Title: Lipids detected by MALDI imaging of virus plaques in Emiliania huxleyi lawns

Lawns of the bloom-forming coccolithophore Emiliania huxleyi were grown in soft agarose and infected with the lytic coccolithovirus EhV201. This produced expanding plaques that hold cells at successive stages of infection. Plaques and their surrounding lawn were blotted onto filters after several days and imaged by MALDI mass spectrometry in positive ion mode. Lipids were annotated by accurate mass and isotope pattern against known algal lipids, so each name is a sum composition and not a resolved structure.

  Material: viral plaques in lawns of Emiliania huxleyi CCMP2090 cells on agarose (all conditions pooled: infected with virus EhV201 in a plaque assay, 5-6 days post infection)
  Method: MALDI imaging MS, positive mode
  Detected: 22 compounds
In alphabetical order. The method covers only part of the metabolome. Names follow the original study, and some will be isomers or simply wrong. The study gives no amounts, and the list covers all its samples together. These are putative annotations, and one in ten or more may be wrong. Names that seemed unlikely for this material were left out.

  BLL 44:12
  DGCC 36:6
  DGCC 37:6
  DGCC 40:7
  PC 36:6
  PC 40:7
  PC 44:12
  PDPT 32:1
  PDPT 42:9
  TG 46:1
  TG 47:1
  TG 48:1
  TG 50:1
  TG 50:2
  TG 50:6
  TG 54:1
  TG 54:7
  TG 56:7
  TG 58:10
  TG 58:11
  TG 58:12
  TG 58:9

The list has betaine lipids (DGCC and a betaine-like lipid), PDPT, a sulfur-containing phospholipid typical of E. huxleyi, and many triacylglycerols, including highly unsaturated species. Odd-chain sum compositions such as DGCC 37:6 and TG 47:1 appear, which fits a contribution from pentadecanoic (C15:0) acyl chains. The names cover the whole imaged area, so they do not separate infected plaque centres from the healthy lawn.